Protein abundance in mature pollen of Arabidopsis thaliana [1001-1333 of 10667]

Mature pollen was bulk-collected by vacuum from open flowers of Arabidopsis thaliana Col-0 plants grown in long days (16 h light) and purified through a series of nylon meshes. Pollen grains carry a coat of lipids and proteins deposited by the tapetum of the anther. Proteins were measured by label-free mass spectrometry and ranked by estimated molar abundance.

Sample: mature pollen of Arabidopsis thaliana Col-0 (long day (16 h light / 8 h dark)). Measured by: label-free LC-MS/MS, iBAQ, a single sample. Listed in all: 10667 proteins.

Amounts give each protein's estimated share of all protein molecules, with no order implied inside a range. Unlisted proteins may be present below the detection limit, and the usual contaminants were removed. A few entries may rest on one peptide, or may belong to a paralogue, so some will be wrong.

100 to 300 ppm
* Aspartic proteinase 39 (A39)
* ABC transporter E family member 2 (ABCE2)
* ABC transporter I family member 21 (ABCI21)
* ATP-citrate synthase alpha chain protein 3 (ACLA-3)
* Acetyl-coenzyme A synthetase, chloroplastic/glyoxysomal (ACS)
* Actin-12 (ACT12)
* Actin-2 (ACT2)
* Acyl-coenzyme A oxidase 2, peroxisomal (ACX2)
* ADP-ribosylation factor GTPase-activating protein AGD10 (AGD10)
* Alanine--glyoxylate aminotransferase 2 homolog 1, mitochondrial (AGT2)
* Aldo-keto reductase family 4 member C10 (AKR4C10)
* Aldo-keto reductase family 4 member C8 (AKR4C8)
* Alanine aminotransferase 1, mitochondrial (ALAAT1)
* Aminoaldehyde dehydrogenase ALDH10A9, peroxisomal (ALDH10A9)
* Aldehyde dehydrogenase family 2 member B4, mitochondrial (ALDH2B4)
* Aldehyde dehydrogenase family 3 member H1 (ALDH3H1)
* Methylmalonate-semialdehyde dehydrogenase [acylating], mitochondrial (ALDH6B2)
* Ammonium transporter 1 member 4 (AMT1-4)
* Ubiquinol oxidase 1b, mitochondrial (AOX1B)
* Aspartic proteinase A3 (APA3)
* Protein ALTERED PHOSPHATE STARVATION RESPONSE 1 (APSR1)
* Apyrase 1 (APY1)
* Rac-like GTP-binding protein ARAC1 (ARAC1)
* Alpha-L-arabinofuranosidase 1 (ASD1)
* Alpha-soluble NSF attachment protein 2 (ASNAP2)
* Ubiquitin-like modifier-activating enzyme 5 (At1g05350)
* Lactoylglutathione lyase (At1g08110)
* Leucine--tRNA ligase, cytoplasmic (At1g09620)
* WEB family protein At1g12150 (At1g12150)
* Transmembrane emp24 domain-containing protein p24delta7 (At1g14010)
* Semialdehyde dehydrogenase family protein (At1g14810)
* AT1G19140
* Endoglucanase 2 (At1g19940)
* AT1G20220
* GDSL esterase/lipase At1g23500 (At1g23500)
* 3-oxoacyl-[acyl-carrier-protein] reductase, chloroplastic (At1g24360)
* Transmembrane emp24 domain-containing protein p24delta9 (At1g26690)
* At1g27330 (At1g27350)
* Glycine--tRNA ligase, mitochondrial 1 (At1g29880)
* Coatomer subunit epsilon-1 (At1g30630)
* Inner membrane localized protein (At1g42960)
* YbaK/aminoacyl-tRNA synthetase-associated domain-containing protein (At1g44835)
* (thale cress) hypothetical protein (At1g49740)
* F11M15.10 protein (At1g51240)
* (thale cress) hypothetical protein (At1g53760)
* EF-hand domain-containing protein (At1g54530)
* ER membrane protein complex subunit 10 (At1g65270)
* cAMP-regulated phosphoprotein 19-related protein (At1g69510)
* Inhibitor I9 domain-containing protein (At1g71950)
* TLP-3 (At1g75030)
* Uncharacterized protein At1g76010 (At1g76010)
* Prolyl endopeptidase (At1g76140)
* NADH dehydrogenase [ubiquinone] 1 beta subcomplex subunit 2 (At1g76200)
* Acetyltransferase At1g77540 (At1g77540)
* NADH dehydrogenase [ubiquinone] iron-sulfur protein 8-A, mitochondrial (At1g79010)
* Expressed protein (At2g03510)
* Coatomer subunit alpha-2 (At2g21390)
* Putative defensin-like protein 191 (At2g22941)
* AT2G24420 protein (At2g24420)
* Chaperonin CPN60-like 1, mitochondrial (At2g33210)
* Expressed protein (At2g33845)
* Thioredoxin O1, mitochondrial (At2g35010)
* Alpha/beta-Hydrolases superfamily protein (At2g36290)
* Centrosomal protein of 135 kDa-like protein (At2g37370)
* Eukaryotic translation initiation factor 2 subunit alpha homolog (At2g40290)
* Nucleic acid-binding, OB-fold-like protein (At2g40660)
* Uncharacterized protein (At2g42310)
* Late embryogenesis abundant (LEA) hydroxyproline-rich glycoprotein family (At2g46300)
* Probable cytochrome c oxidase subunit 5C-1 (At2g47380)
* NADH dehydrogenase [ubiquinone] iron-sulfur protein 6, mitochondrial (At3g03070)
* NADPH-dependent aldehyde reductase-like protein, chloroplastic (At3g03980)
* Sugar transporter ERD6-like 8 (At3g05150)
* AT3G07480
* Eukaryotic translation initiation factor 3 subunit like protein (At3g11400)
* AT3G11950
* Chaperonin CPN60-like 2, mitochondrial (At3g13860)
* Fe2OG dioxygenase domain-containing protein (At3g19010)
* Dienelactone hydrolase domain-containing protein (At3g23600)
* AT3G42850
* Nicalin (At3g44330)
* Pyruvate kinase (At3g52990)
* Hydrolase (At3g54240)
* Serine aminopeptidase S33 domain-containing protein (At3g55180)
* Signal peptidase complex subunit 2 (At4g04200)
* Coatomer subunit zeta-3 (At4g08520)
* Nascent polypeptide-associated complex subunit alpha-like protein 4 (At4g10480)
* AT4g12340/T4C9_180 (At4g12340)
* (thale cress) hypothetical protein (At4g14930)
* Probable pyruvate kinase, cytosolic isozyme (At4g26390)
* (thale cress) hypothetical protein (At4g29480)
* AT4G30996
* Pantothenate kinase (At4g35360)
* Probable hexokinase-like 2 protein (At4g37840)
* N-acyl-aliphatic-L-amino acid amidohydrolase (At4g38220)
* Probable receptor-like protein kinase At4g39110 (At4g39110)
* AT4g39150/T22F8_50 (At4g39150)
* Uncharacterized protein At5g02240 (At5g02240)
* Acyl-CoA-binding domain-containing protein (At5g04420)
* AT5G04750
* Heparanase-like protein 1 (At5g07830)
* ER membrane protein complex subunit 1 (At5g11560)
* Isocitrate dehydrogenase [NADP], chloroplastic/mitochondrial (At5g14590)
* Zinc finger CCCH domain-containing protein 58 (At5g18550)
* Low-density receptor-like protein (At5g18850)
* CHCH domain-containing protein (At5g18920)
* Alpha/beta-Hydrolases superfamily protein (At5g20060)
* Glutamate--tRNA ligase, cytoplasmic (At5g26710)
* GDP-mannose 3,5-epimerase (At5g28840)
* ARM repeat superfamily protein (At5g36230)
* Defensin-like protein 313 (At5g40155)
* AT5G41970
* Eukaryotic translation initiation factor 3 subunit D (At5g44320)
* Berberine bridge enzyme-like 25 (At5g44390)
* Uncharacterized protein At5g46230 (At5g46230)
* AT5G46940
* Probable protein phosphatase 2C 76 (At5g53140)
* AT5G54760
* AT5G59613
* Cf-5 disease resistance protein-like (At5g61240)
* AT5G63620
* Probable methyltransferase PMT26 (At5g64030)
* (thale cress) hypothetical protein (At5g64130)
* Uncharacterized protein (At5g64690)
* UDP-D-apiose/UDP-D-xylose synthase 1 (AXS1)
* xyloglucan O-acetyltransferase 2 (AXY4L)
* Beta carbonic anhydrase 5, chloroplastic (BCA5)
* Biotin carboxyl carrier protein of acetyl-CoA carboxylase 1, chloroplastic (BCCP1)
* Brefeldin A-inhibited guanine nucleotide-exchange protein 5 (BIG5)
* Heat shock 70 kDa protein BIP1 (BIP1)
* RNA-binding protein BRN1 (BRN1)
* Chaperone protein dnaJ 50 (C50)
* Acetyl-coenzyme A carboxylase carboxyl transferase subunit alpha, chloroplastic (CAC3)
* Probable cinnamyl alcohol dehydrogenase 1 (CAD1)
* Protein C2-DOMAIN ABA-RELATED 10 (CAR10)
* Protein C2-DOMAIN ABA-RELATED 8 (CAR8)
* CBSCBSPB4
* Copper transport protein CCH (CCH)
* Cation/H(+) antiporter 15 (CHX15)
* ATP-dependent Clp protease proteolytic subunit 2, mitochondrial (CLPP2)
* Probable calcium-binding protein CML49 (CML49)
* Cytochrome c oxidase subunit 6a, mitochondrial (COX6A)
* Calcium-dependent protein kinase 34 (CPK34)
* 20 kDa chaperonin, chloroplastic (CPN20)
* GDSL esterase/lipase CPRD49 (CPRD49)
* Protein CROWDED NUCLEI 1 (CRWN1)
* Probable carboxylesterase 9 (CXE9)
* Cytochrome c1 2, heme protein, mitochondrial (CYC1-2)
* Mannose-1-phosphate guanylyltransferase 1 (CYT1)
* Dihydroxy-acid dehydratase, chloroplastic (DHAD)
* Enoyl-CoA hydratase 2, peroxisomal (ECH2)
* Eukaryotic translation initiation factor isoform 4E (EIF(ISO)4E)
* Eukaryotic translation initiation factor 2 subunit alpha (EIF2A)
* Eukaryotic translation initiation factor 2 subunit beta (EIF2B)
* Eukaryotic translation initiation factor 4E-1 (EIF4E1)
* Eukaryotic translation initiation factor 6-2 (EIF6-2)
* Chorismate synthase, chloroplastic (EMB1144)
* ER membrane protein complex subunit 8/9 homolog (EMB2731)
* Dihydrolipoyllysine-residue acetyltransferase component 5 of pyruvate dehydrogenase complex, chloroplastic (EMB3003)
* Cytosolic enolase 3 (ENO3)
* Eukaryotic peptide chain release factor subunit 1-2 (ERF1-2)
* Exocyst complex component EXO70C1 (EXO70C1)
* Fatty acid amide hydrolase (FAAH)
* Ferredoxin-3, chloroplastic (FD3)
* Fasciclin-like arabinogalactan protein 14 (FLA14)
* Phytochrome-associated serine/threonine-protein phosphatase 3 (FYPP3)
* Glucose-6-phosphate 1-dehydrogenase 6, cytoplasmic (G6PD6)
* Glutamate decarboxylase 2 (GAD2)
* UDP-glucuronate 4-epimerase 1 (GAE1)
* UDP-glucuronate 4-epimerase 3 (GAE3)
* Polygalacturonate 4-alpha-galacturonosyltransferase (GAUT1)
* Probable galacturonosyltransferase 7 (GAUT7)
* Galacturonosyltransferase 8 (GAUT8)
* Probable galacturonosyltransferase 9 (GAUT9)
* GLABRA2 expression modulator (GEM)
* Glutamate--glyoxylate aminotransferase 1 (GGAT1)
* L-galactono-1,4-lactone dehydrogenase, mitochondrial (GLDH)
* Glycolipid transfer protein 1 (GLTP1)
* Glucosamine 6-phosphate N-acetyltransferase (GNA1)
* Monothiol glutaredoxin-S15, mitochondrial (GRXS15)
* Glutathione S-transferase F10 (GSTF10)
* Probable xyloglucan galactosyltransferase GT11 (GT11)
* Histone H2B.6 (H2B)
* Hypersensitive-induced response protein 4 (HIR4)
* Protein HLB1 (HLB1)
* Hsp70-Hsp90 organizing protein 2 (HOP2)
* Heat shock factor-binding protein (HSBP)
* Heat shock 70 kDa protein 16 (HSP70-16)
* Heat shock 70 kDa protein 6, chloroplastic (HSP70-6)
* Probable acyl-CoA dehydrogenase IBR3 (IBR3)
* Peroxisomal isocitrate dehydrogenase [NADP] (ICDH)
* Inositol-3-phosphate synthase isozyme 1 (IPS1)
* Probable voltage-gated potassium channel subunit beta (KAB1)
* Extradiol ring-cleavage dioxygenase (LIGB)
* Dihydrolipoyllysine-residue acetyltransferase component 4 of pyruvate dehydrogenase complex, chloroplastic (LTA2)
* Monodehydroascorbate reductase, chloroplastic/mitochondrial (MDAR5)
* MICOS complex subunit MIC10 (MIC10)
* Inositol oxygenase 5 (MIOX5)
* Mitochondrial Rho GTPase 1 (MIRO1)
* Mitochondrial pyruvate carrier 4 (MPC4)
* Mitogen-activated protein kinase 6 (MPK6)
* MA3 DOMAIN-CONTAINING TRANSLATION REGULATORY FACTOR 2 (MRF2)
* 5-methyltetrahydropteroyltriglutamate--homocysteine methyltransferase 3, chloroplastic (MS3)
* Peptide methionine sulfoxide reductase A1 (MSRA1)
* Mitochondrial outer membrane import complex protein METAXIN (MTX1)
* NAD-dependent malic enzyme 2, mitochondrial (NAD-ME2)
* NADP-dependent malic enzyme 1 (NADP-ME1)
* NADP-dependent malic enzyme 2 (NADP-ME2)
* Protein NETWORKED 2A (NET2A)
* Protein NETWORKED 2D (NET2D)
* Cysteine desulfurase, mitochondrial (NIFS1)
* Nuclear transport factor 2A (NTF2A)
* Dolichyl-diphosphooligosaccharide--protein glycosyltransferase subunit 1A (OST1A)
* Ornithine transcarbamylase, chloroplastic (OTC)
* 5-oxoprolinase 1 (OXP1)
* Delta-1-pyrroline-5-carboxylate synthase A (P5CSA)
* Delta-1-pyrroline-5-carboxylate synthase B (P5CSB)
* Proteasome subunit alpha type-6-A (PAA1)
* Polyadenylate-binding protein 2 (PAB2)
* Polyadenylate-binding protein 8 (PAB8)
* Purple acid phosphatase 10 (PAP10)
* Proliferating cellular nuclear antigen 1 (PCNA)
* Phospholipid:diacylglycerol acyltransferase 1 (PDAT1)
* Pyruvate decarboxylase 1 (PDC1)
* Protein disulfide-isomerase 5-1 (PDIL5-1)
* Protein disulfide-isomerase 5-2 (PDIL5-2)
* [Pyruvate dehydrogenase (acetyl-transferring)] kinase, mitochondrial (PDK)
* Peroxisomal membrane protein 11E (PEX11E)
* Glucose-6-phosphate isomerase 1, chloroplastic (PGI1)
* Phosphoglycolate phosphatase 2 (PGLP2)
* Prohibitin-6, mitochondrial (PHB6)
* Universal stress protein PHOS34 (PHOS34)
* Probable inorganic phosphate transporter 1-7 (PHT1-7)
* Putative polyol transporter 2 (PLT2)
* Malate dehydrogenase 2, peroxisomal (PMDH2)
* Probable pectinesterase/pectinesterase inhibitor 23 (PME23)
* Putative pectinesterase 63 (PME63)
* Phosphomannomutase (PMM)
* Serine/threonine-protein phosphatase 2A 65 kDa regulatory subunit A alpha isoform (PP2AA1)
* Soluble inorganic pyrophosphatase 6, chloroplastic (PPA6)
* Phosphoenolpyruvate carboxylase 1 (PPC1)
* Phosphoenolpyruvate carboxylase 2 (PPC2)
* Pollen receptor-like kinase 3 (PRK3)
* Pyrroline-5-carboxylate reductase (PROC1)
* Phosphoserine aminotransferase 2, chloroplastic (PSAT2)
* Protein-tyrosine-phosphatase PTP1 (PTP1)
* Vesicle-associated protein 1-2 (PVA12)
* Insulin-degrading enzyme-like 1, peroxisomal (PXM16)
* Dihydroorotase, mitochondrial (PYR4)
* Dihydroorotate dehydrogenase (quinone), mitochondrial (PYRD)
* Ras-related protein RABA1e (RABA1E)
* Ras-related protein RABA1h (RABA1H)
* Ras-related protein RABA2b (RABA2B)
* Ras-related protein RABB1c (RABB1C)
* Ras-related protein RABE1a (RABE1A)
* Ras-related protein RABG3a (RABG3A)
* Ras-related protein RABG3f (RABG3F)
* Ras-related protein RABH1e (RABH1E)
* Ubiquitin receptor RAD23d (RAD23D)
* Protein RALF-like 4 (RALFL4)
* Ran-binding protein 1 homolog b (RANBP1B)
* Cysteine protease RD19A (RD19A)
* Rho GTPase-activating protein REN1 (REN1)
* RGG repeats nuclear RNA binding protein B (RGGB)
* RGS1-HXK1-interacting protein 1 (RHIP1)
* Reactive Intermediate Deaminase A, chloroplastic (RIDA)
* Large ribosomal subunit protein uL16z (RPL10A)
* Large ribosomal subunit protein uL1y (RPL10AB)
* Large ribosomal subunit protein eL20x (RPL18AC)
* Large ribosomal subunit protein eL20w (RPL18AD)
* Large ribosomal subunit protein uL24y (RPL26B)
* Large ribosomal subunit protein eL31y (RPL31B)
* Large ribosomal subunit protein uL29w (RPL35D)
* Large ribosomal subunit protein eL8z (RPL7AA)
* Large ribosomal subunit protein uL6x (RPL9D)
* 26S proteasome non-ATPase regulatory subunit 4 homolog (RPN10)
* 26S proteasome non-ATPase regulatory subunit 8 homolog A (RPN12A)
* 26S proteasome non-ATPase regulatory subunit 3 homolog A (RPN3A)
* 26S proteasome non-ATPase regulatory subunit 11 homolog (RPN6)
* Small ribosomal subunit protein eS26x (RPS26C)
* Small ribosomal subunit protein eS8y (RPS8B)
* 26S proteasome regulatory subunit 6A homolog A (RPT5A)
* 26S proteasome regulatory subunit 6A homolog B (RPT5B)
* Stearoyl-[acyl-carrier-protein] 9-desaturase 1, chloroplastic (S-ACP-DES1)
* Protein S40-1 (S40-1)
* Small COPII coat GTPase SAR1B (SAR1B)
* Subtilisin-like protease SBT1.8 (SBT1.8)
* Defensin-like protein 229 (SCRL27)
* Succinate dehydrogenase [ubiquinone] iron-sulfur subunit 2, mitochondrial (SDH2-2)
* 25.3 kDa vesicle transport protein SEC22-1 (SEC221)
* Protein transport protein SEC23 F (SEC23F)
* Protein transport protein SEC24 A (SEC24A)
* SEC1 family transport protein SLY1 (SLY1)
* S-protein homolog 23 (SPH23)
* Probable sucrose-phosphate synthase 2 (SPS2)
* Probable sucrose-phosphate synthase 3 (SPS3)
* Signal recognition particle 19 kDa protein (SRP19)
* Protein STRICTOSIDINE SYNTHASE-LIKE 12 (SSL12)
* SEC12-like protein 2 (STL2P)
* Sugar transport protein 13 (STP13)
* Small ubiquitin-related modifier 1 (SUMO1)
* Sucrose synthase 1 (SUS1)
* Syntaxin-22 (SYP22)
* Synaptotagmin-2 (SYT2)
* Tubulin-folding cofactor A (TFCA)
* Threonine--tRNA ligase, mitochondrial 1 (THRRS)
* Eukaryotic initiation factor 4A-2 (TIF4A-2)
* Triosephosphate isomerase, chloroplastic (TIM)
* Mitochondrial import inner membrane translocase subunit TIM8 (TIM8)
* Toll/interleukin-1 receptor-like protein (TIR)
* Transmembrane 9 superfamily member 8 (TMN8)
* Probable alpha,alpha-trehalose-phosphate synthase [UDP-forming] 7 (TPS7)
* Tubulin beta-9 chain (TUBB9)
* Valine--tRNA ligase, mitochondrial 1 (TWN2)
* Ubiquitin-conjugating enzyme E2 14 (UBC14)
* Ubiquitin-conjugating enzyme E2 2 (UBC2)
* Ubiquitin-conjugating enzyme E2 30 (UBC30)
* Ubiquitin C-terminal hydrolase 12 (UBP12)
* Ubiquitin carboxyl-terminal hydrolase 14 (UBP14)
* Oligouridylate-binding protein 1C (UBP1C)
* Ubiquitin carboxyl-terminal hydrolase 6 (UBP6)
* UDP-glucose 6-dehydrogenase 1 (UGD1)
* UDP-glucose 4-epimerase 4 (UGE4)
* Vesicle-associated membrane protein 721 (VAMP721)
* Mitochondrial outer membrane protein porin 4 (VDAC4)
* V-type proton ATPase subunit D (VHA-D)
* V-type proton ATPase subunit d2 (VHA-d2)
* V-type proton ATPase subunit H (VHA-H)
* Serine/threonine-protein kinase VIK (VIK)
* Inositol hexakisphosphate and diphosphoinositol-pentakisphosphate kinase VIP2 (VIP2)
* Vacuolar-sorting receptor 2 (VSR2)
* Inositol-phosphate phosphatase (VTC4)
* WPP domain-containing protein 2 (WPP2)
* Xyloglucan endotransglucosylase/hydrolase protein 3 (XTH3)